# TG 10:0_10:0_18:2

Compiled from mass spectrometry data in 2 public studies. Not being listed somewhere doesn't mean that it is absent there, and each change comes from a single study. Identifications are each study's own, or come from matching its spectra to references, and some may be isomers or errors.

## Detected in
breast milk (Homo sapiens); 1 study
milk (Mus musculus); 1 study

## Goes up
early milk (lactation days 1-3 composite) of mouse dams | maternal MASLD with resilient litters vs control dams | 1.5x (n=18)